2-Isopropylmalic acid

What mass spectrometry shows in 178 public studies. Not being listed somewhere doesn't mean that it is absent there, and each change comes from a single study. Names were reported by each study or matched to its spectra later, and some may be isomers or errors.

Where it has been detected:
  blood plasma (Homo sapiens)  7 studies
  urine (Homo sapiens)  6 studies
  feces (Homo sapiens)  6 studies
  cultured cells (Saccharomyces cerevisiae)  6 studies
  blood serum (Homo sapiens)  5 studies
  feces (Mus musculus)  5 studies
  cultured cells (Escherichia coli)  3 studies
  cecal contents (Gallus gallus)  3 studies
  root (Glycine max)  3 studies
  leaf (Nicotiana tabacum)  3 studies
  rumen fluid (Bos taurus)  2 studies
  milk (Bos taurus)  2 studies
  leaf (Camellia sinensis)  2 studies
  seed (Glycine max)  2 studies
  cultured cells (Klebsiella pneumoniae)  2 studies
  cecal contents (Mus musculus)  2 studies
  cultured cells (Salmonella enterica)  2 studies
  leaf (Solanum tuberosum)  2 studies
  whey (Acetobacter fabarum with Lactococcus lactis with Bos taurus)  1 study
  whey (Acetobacter ghanensis with Lactococcus lactis with Bos taurus)  1 study
  cultured cells (Alexandrium pacificum)  1 study
  leaf (Amaranthus caudatus)  1 study
  seed (Amaranthus caudatus)  1 study
  leaf (Amaranthus cruentus)  1 study
  seed (Amaranthus cruentus)  1 study
  leaf (Amaranthus hypochondriacus)  1 study
  seed (Amaranthus hypochondriacus)  1 study
  abdomen (Apis mellifera)  1 study
  leaf (Arabidopsis thaliana)  1 study
  leaf (Arabidopsis thaliana with Botrytis cinerea)  1 study
  whole plant (Arabidopsis thaliana)  1 study
  cell suspension culture (Arabidopsis thaliana)  1 study
  leaf (Arachis hypogaea)  1 study
  mycelium (Aspergillus fumigatus)  1 study
  leaf (Avena sativa)  1 study
  cultured cells (Bacillus siamensis)  1 study
  cultured cells (Bacteria)  1 study
  hemolymph (Bombus terrestris)  1 study
  whole organism (Bombyx mori)  1 study
  whole larva (Bombyx mori)  1 study
  leaf (Bougainvillea spectabilis)  1 study
  mesophyll cells (Brassica napus)  1 study
  cultured cells (Candida glabrata)  1 study
  shoot apical meristem (Carica papaya)  1 study
  leaf (Chimonobambusa quadrangularis)  1 study
  cultured cells (Chlamydomonas reinhardtii)  1 study
  cultured cells (Chlorella sp.)  1 study
  cultured cells (Chromochloris zofingiensis)  1 study
  fruit pith (Citrus reticulata)  1 study
  pistil (Clematis)  1 study
  needle (Cryptomeria fortunei)  1 study
  root (Cucurbita pepo)  1 study
  mycelium (Diaporthe nobilis with Bacillus velezensis)  1 study
  leaf (Epimedium brevicornu)  1 study
  leaf (Epimedium brevicornu with Aspergillus cristatus)  1 study
  floral nectar (Eriobotrya japonica)  1 study
  feces (Felis catus)  1 study
  root (Fragaria x ananassa)  1 study
  mycelium (Fusarium oxysporum)  1 study
  leaf (Ginkgo biloba)  1 study
  mycelium (Glomerella cingulata)  1 study
  hypocotyl (Glycine max with Rhizoctonia solani)  1 study
  fermented soybean (Glycine max)  1 study
  leaf (Glycine max)  1 study
  cultured cells (Hannaella zeae)  1 study
  colostrum (Homo sapiens)  1 study
  sputum (Homo sapiens)  1 study
  fermented milk (Lactococcus lactis with Bos taurus)  1 study
  whey (Lactococcus lactis with Bos taurus)  1 study
  shoot (Lavandula angustifolia)  1 study
  shoot (Lotus burttii)  1 study
  shoot (Lotus corniculatus)  1 study
  shoot (Lotus filicaulis)  1 study
  shoot (Lotus japonicus)  1 study
  shoot (Lotus tenuis)  1 study
  shoot (Lotus uliginosus)  1 study
  bud (Lycium barbarum)  1 study
  flower bud (Malus domestica)  1 study
  leaf (Medicago sativa)  1 study
  seed (Medicago truncatula)  1 study
  cultured cells (Mesorhizobium metallidurans)  1 study
  root (Monochasma savatieri)  1 study
  intestinal contents (Mus musculus)  1 study
  blood serum (Mus musculus)  1 study
  blood plasma (Mus musculus)  1 study
  cultured cells (Mycobacterium tuberculosis)  1 study
  leaf (Nicotiana benthamiana)  1 study
  leaf (Nicotiana tabacum with Bacillus velezensis)  1 study
  root (Nicotiana tabacum)  1 study
  cultured cells (Nostoc sp.)  1 study
  grain (Oryza sativa)  1 study
  leaf sheath (Oryza sativa)  1 study
  leaf (Osmanthus fragrans)  1 study
  rhizome (Paris forrestii)  1 study
  rhizome (Paris polyphylla)  1 study
  rhizome (Paris polyphylla var. yunnanensis)  1 study
  mycelium (Penicillium italicum)  1 study
  root (Peucedanum praeruptorum)  1 study
  stem (Peucedanum praeruptorum)  1 study
  leaf (Peucedanum praeruptorum)  1 study
  flower (Peucedanum praeruptorum)  1 study
  fruit (Peucedanum praeruptorum)  1 study
  leaf (Plantago lanceolata)  1 study
  leaf (Populus deltoides)  1 study
  phloem (Populus deltoides)  1 study
  cultured cells (Prochlorococcus marinus)  1 study
  root (Prunus mume with Prunus persica)  1 study
  root (Prunus mume)  1 study
  stem (Prunus mume)  1 study
  stem (Prunus mume with Prunus persica)  1 study
  cecal content (Rattus norvegicus)  1 study
  blood serum (Rattus norvegicus)  1 study
  flower (Salix songarica)  1 study
  leaf (Salix songarica)  1 study
  shoot (Secale cereale)  1 study
  leaf (Solanum lycopersicum)  1 study
  root tip (Solanum lycopersicum)  1 study
  fruit (Solanum lycopersicum)  1 study
  shoot (Solanum tuberosum)  1 study
  leaf (Solanum tuberosum with Phytophthora infestans)  1 study
  cultured cells (Staphylococcus aureus)  1 study
  cultured cells (Streptomyces virginiae)  1 study
  blood serum (Sus scrofa)  1 study
  cecal content (Sus scrofa)  1 study
  cultured cells (Synechococcus sp.)  1 study
  feces (Taeniopygia guttata)  1 study
  feces (Trachemys scripta elegans)  1 study
  fruiting body (Tremella fuciformis)  1 study
  cultured cells (Trichosporon asahii)  1 study
  leaf (Triticum aestivum)  1 study
  grain (Triticum aestivum)  1 study
  mycelium (Verticillium dahliae)  1 study
  wine (Vitis vinifera)  1 study
  leaf (Vitis vinifera)  1 study
  leaf (Zea mays)  1 study
  fermented mung bean sour liquid (microbial community with Vigna radiata)  1 study
  pasture forage (microbial community)  1 study
  compost (microbial community)  1 study
  aerobic granular sludge (microbial community)  1 study
  enrichment culture (microbial community)  1 study
  anammox biofilm (microbial community)  1 study
  plastisphere (microbial community)  1 study
  compost (microbial community with Agaricus bisporus)  1 study
  fermented soybean (microbial community with Glycine max)  1 study
  fermented vegetable (microbial community with Brassica napus with Allium chrysanthum)  1 study
  supragingival dental plaque (microbial community with Homo sapiens)  1 study
  stinky tofu brine (microbial community with Glycine max)  1 study
  lake water (microbial community)  1 study

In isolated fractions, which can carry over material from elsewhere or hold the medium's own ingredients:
  cultured cells, culture medium (Pseudarthrobacter oxydans)  2 studies
  cultured cells, culture medium (Aspergillus fumigatus)  1 study
  cultured cells, culture medium (Bacillus sp. HC-1)  1 study
  cultured cells, culture medium (Bacillus subtilis)  1 study
  cultured cells, culture medium (Bifidobacterium animalis)  1 study
  flower, culture medium (Dendrobium officinale)  1 study
  cultured cells, culture medium (Enterococcus faecium)  1 study
  leaf, nanovesicles (Eruca vesicaria subsp. sativa)  1 study
  cultured cells, culture medium (Gordonia sp. HAEJ-1)  1 study
  cultured cells, culture medium (Lacticaseibacillus rhamnosus)  1 study
  cultured cells, culture medium (Leucobacter sp. HA-1 with Bacillus sp. HC-1)  1 study
  cultured cells, culture medium (Leucobacter sp. HA-1 with Gordonia sp. HAEJ-1)  1 study
  cultured cells, culture medium (Limosilactobacillus fermentum)  1 study
  root exudate, culture medium (Medicago sativa)  1 study
  root, root exudates (Musa acuminata)  1 study
  cultured cells, culture medium (Saccharomyces cerevisiae)  1 study
  cultured cells, culture medium (Staphylococcus epidermidis)  1 study
  cultured cells, culture medium (Staphylococcus saprophyticus)  1 study
  cultured cells, culture medium (Streptomyces sp. HU2014)  1 study
  root exudates (Zostera marina)  1 study
  gut microbiome culture, culture medium (microbial community)  1 study

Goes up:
  Leucobacter sp. HA-1 grown vs uninoculated, in medium with Bacillus sp. HC-1 lysate — culture supernatant of 1/10 LB medium supplemented with Bacillus sp. HC-1 cell-lysate supernatant — 4.4-fold (n=3)
  Leucobacter sp. HA-1 grown vs uninoculated, in medium with Gordonia sp. HAEJ-1 lysate — culture supernatant of 1/10 LB medium supplemented with Gordonia sp. HAEJ-1 cell-lysate supernatant — 1.9-fold (n=3)
  saline-alkali stress (pH 8.5, 0.5% NaCl) vs normal medium — colonies of Bacillus siamensis BT-9-1 grown on YM agar — 13-fold (n=3)
  day 6 stationary phase vs exponential growth, control — Saccharomyces cerevisiae cells expressing analog-sensitive PKA — 14-fold (n=4)
  Sphingomonas paucimobilis-conditioned vs uninoculated LB medium — LB broth culture supernatant for Sphingomonas paucimobilis — 2.3-fold (n=3)
  strain KPC2 vs strain AJ218, both in RPMI 1640 medium — cells of Klebsiella pneumoniae clinical isolate KPC2 vs cells of Klebsiella pneumoniae clinical isolate AJ218 — 2.5-fold (n=6)
  RPMI + galactose vs RPMI + glucose — cells of Streptococcus pneumoniae blood isolate 180/15 (serotype 3) — 4.3-fold (n=6)
  RPMI + galactose vs RPMI + glucose — cells of Streptococcus pneumoniae ear isolate 180/2 (serotype 3) — 3.6-fold (n=6)
  fumarate vs glucose as carbon source — Escherichia coli K-12 cells grown in shake flasks — 2.5-fold (n=3)
  42 °C vs 37 °C, both on glucose — Escherichia coli K-12 cells grown in shake flasks — 6.3-fold (n=3)
  stationary phase (1 d) vs exponential phase, on glucose — Escherichia coli K-12 cells grown in shake flasks — 21-fold (n=3)
  stationary phase (3 d) vs exponential phase, on glucose — Escherichia coli K-12 cells grown in shake flasks — 45-fold (n=3)
  fluconazole-resistant vs fluconazole-sensitive strain, both untreated — Trichosporon asahii yeast cells cultured in YPD medium — 4.3-fold (n=6)
  non-absorbable antibiotics vs saline, both after total lung irradiation — feces of mice — 2.4-fold (n=6)
  Yulin Tong Bu formula vs no treatment, both in PCOS model mice — feces of female C57BL/6 mice — 22-fold (n=6)
  96 h vs 0 h of Lactococcus lactis milk fermentation — cow milk fermented by Lactococcus lactis kefir isolates — 1.6-fold (n=11)
  black rice varieties vs red rice varieties — mature unmilled grains of Asian rice (Oryza sativa) varieties — 1.7-fold (n=24)
  redeye mutant vs iso31 control — heads of mixed-sex adult Drosophila melanogaster on the iso31 background — 3.5-fold (n=5)
  noon (12:00) vs night (2:00) sampling — planktonic microbiome from Lake Taihu surface water collected on 0.7 µm glass-fibre filters — 2-fold (n=4)
  noon (12:00) vs night (2:00) sampling — phytoplankton from Lake Taihu surface water collected with a 20 µm net — 1.7-fold (n=4)
  ino80 mutant vs wild type, 0 h after inoculation — leaves of 5-6-week-old Arabidopsis thaliana plants — 2-fold (n=6)
  ino80 mutant vs wild type, 6 h after Botrytis cinerea inoculation — leaves of 5-6-week-old Arabidopsis thaliana plants — 2.4-fold (n=6)
  48 h re-watering vs 96 h PEG-6000 osmotic stress — leaves of Zea mays B73 seedlings — 6.6-fold (n=3)
  cultivar Emerald Tassels vs Coral Fountain — leaves of 2-month-old greenhouse-grown Amaranthus caudatus plants — 3.2-fold (n=3)
  esca scorched leaves vs healthy vines — leaves of field-grown Vitis vinifera 'Malvasia Fina' vines — 3.3-fold (n=6)
  esca scorched vs chlorotic leaves — leaves of field-grown Vitis vinifera 'Malvasia Fina' vines — 3.5-fold (n=6)
  P. infestans 96 hpi vs before inoculation, resistant cultivar Ziyun No.1 — leaves of potato (Solanum tuberosum) plantlets — 3.5-fold (n=6)
  yogurt (fermented) vs non-fermented milk — lyophilized dairy products made from cow's milk — 130-fold (n=5)
  chemical plus organic fertilizer vs chemical fertilizer alone — roots of Nicotiana tabacum plants grown in rhizoboxes — 1.6-fold (n=3)
  200 mM NaCl vs water (1 day) — roots of Cucurbita pepo cv. Xinhu 105 seedlings — 8.4-fold (n=3)
  high-protein low-oil substitution line vs Suinong14 — roots of Glycine max plants at 85 days — 2.2-fold (n=6)
  high-oil cultivar Liaodou 90 vs high-protein cultivar Liaodou 84 — developing seeds (R6 stage) of field-grown Glycine max — 2-fold (n=6)
  cultivar Hopi Red Dye vs Golden Giant — mature grains of Amaranthus cruentus — 2.1-fold (n=3)
  15 days vs 0 days of fermentation — Changsha stinky tofu fermentation brine — 4.8-fold (n=6)
  30 days vs 0 days of fermentation — Changsha stinky tofu fermentation brine — 8.4-fold (n=6)
  45 days vs 0 days of fermentation — Changsha stinky tofu fermentation brine — 4.3-fold (n=6)
  60 days vs 0 days of fermentation — Changsha stinky tofu fermentation brine — 1.6-fold (n=6)
  Acetobacter fabarum vs mock inoculation of L. lactis spent whey (72 h) — filter-sterilized spent whey from cow milk fermented by Lactococcus lactis kefir isolates — 2.3-fold (n=12)
  Acetobacter ghanensis vs mock inoculation of L. lactis spent whey (72 h) — filter-sterilized spent whey from cow milk fermented by Lactococcus lactis kefir isolates — 2-fold (n=12)
  Acetobacter fabarum vs mock inoculation of L. lactis spent whey (24 h) — filter-sterilized spent whey from cow milk fermented by Lactococcus lactis kefir isolates — 2.2-fold (n=12)
  Acetobacter ghanensis vs mock inoculation of L. lactis spent whey (24 h) — filter-sterilized spent whey from cow milk fermented by Lactococcus lactis kefir isolates — 1.9-fold (n=12)

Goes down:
  6400 µmol/L uric acid (48 h) vs plain MRS medium — conditioned MRS culture medium of Limosilactobacillus fermentum strain M5e grown anaerobically — 1.6-fold (n=3)
  12 h after re-feeding vs day 6 stationary phase, control — Saccharomyces cerevisiae cells expressing analog-sensitive PKA — 9.5-fold (n=4)
  pooled human serum vs RPMI medium (2 h) — cells of the clinical Escherichia coli isolate MS14384 — 3.1-fold (n=6)
  pooled human serum vs RPMI medium (2 h) — cells of the clinical Escherichia coli isolate MS14386 — 1.8-fold (n=6)
  nitrogen deprivation 2 h vs 0 h — cell-wall deficient Chlamydomonas reinhardtii CC-400 cw15 cells grown in light in TAP medium — 3.4-fold (n=3)
  nitrogen deprivation 6 h vs 0 h — cell-wall deficient Chlamydomonas reinhardtii CC-400 cw15 cells grown in light in TAP medium — 6.1-fold (n=3)
  nitrogen deprivation 12 h vs 0 h — cell-wall deficient Chlamydomonas reinhardtii CC-400 cw15 cells grown in light in TAP medium — 5.9-fold (n=3)
  nitrogen deprivation 24 h vs 0 h — cell-wall deficient Chlamydomonas reinhardtii CC-400 cw15 cells grown in light in TAP medium — 5.5-fold (n=3)
  70 vs 30 days after pollination — embryos of developing Juglans mandshurica fruit — 18-fold (n=3)
  PCOS model (high-fat diet + DHEA) vs normal chow + vehicle — feces of female C57BL/6 mice — 39-fold (n=5)
  antibiotic treatment vs untreated — feces of female C57BL/6J mice — 18-fold (n=8)
  day 5 pre-fermentation vs day 0 steamed beans — black soybeans during Sojae Semen Praeparatum fermentation — 1.7-fold (n=3)
  loquat honey vs loquat nectar — mature loquat (Eriobotrya japonica) honey made by honey bees vs floral nectar of loquat (Eriobotrya japonica) — 20-fold (n=3)
  PEG-6000 osmotic stress (48 h) vs before treatment — leaves of Zea mays B73 seedlings — 3.8-fold (n=3)
  PEG-6000 osmotic stress (96 h) vs before treatment — leaves of Zea mays B73 seedlings — 3.8-fold (n=3)
  calcium and magnesium deficiency vs complete Hoagland's solution — leaves (7th leaf, midrib removed, at flower budding) of cigar tobacco Nicotiana tabacum cultivar Haiyan 101 — 2.1-fold (n=6)
  flowering vs vegetative stage (leaf) — leaves of Peucedanum praeruptorum plants — 9.4-fold (n=3)
  fruiting vs vegetative stage (leaf) — leaves of Peucedanum praeruptorum plants — 8.9-fold (n=3)
  hydrogen-rich water vs water, both with 200 mM NaCl (1 day) — roots of Cucurbita pepo cv. Xinhu 105 seedlings — 2.1-fold (n=3)
  NaCl up to 150 mM vs no added salt — shoots of Lotus corniculatus var. San Gabriel plants — 1.7-fold (n=6)
  NaCl up to 150 mM vs no added salt — shoots of Lotus filicaulis plants — 1.8-fold (n=6)
  NaCl up to 150 mM vs no added salt — shoots of Lotus japonicus MG20 plants — 1.6-fold (n=6)
  NaCl up to 150 mM vs no added salt — shoots of Lotus uliginosus var. LE G27 plants — 1.6-fold (n=6)
  gradual NaCl stress up to 150 mM vs control — shoots of Lotus filicaulis plants — 1.7-fold (n=6)
  gradual NaCl stress up to 150 mM vs control — shoots of Lotus uliginosus var. LE G27 plants — 2.3-fold (n=6)
  gradual NaCl up to 150 mM vs no added salt — shoots of Lotus burttii B303 plants — 1.8-fold (n=6)
  gradual NaCl up to 150 mM vs no added salt — shoots of Lotus corniculatus var. San Gabriel plants — 2.4-fold (n=6)
  gradual NaCl up to 150 mM vs no added salt — shoots of Lotus filicaulis plants — 2.7-fold (n=6)
  gradual NaCl up to 150 mM vs no added salt — shoots of Lotus tenuis var. La Esmeralda plants — 1.7-fold (n=6)
  gradual NaCl up to 150 mM vs no added salt — shoots of Lotus uliginosus LE G27 plants — 3.7-fold (n=5)
  fruiting vs vegetative stage (stem) — stems of Peucedanum praeruptorum plants — 6.9-fold (n=3)
  ultra-processed diet vs unprocessed diet (2 weeks each, crossover) — urine (spot and 24-h) of adults in an inpatient feeding trial — 3.1-fold (n=20)

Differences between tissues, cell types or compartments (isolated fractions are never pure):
  phloem vs leaf, untreated trees — Populus deltoides — 13-fold lower (n=3)
  root vs leaf, vegetative stage — Peucedanum praeruptorum — 13-fold lower (n=3)
  stem vs leaf, vegetative stage — Peucedanum praeruptorum — 2.5-fold lower (n=3)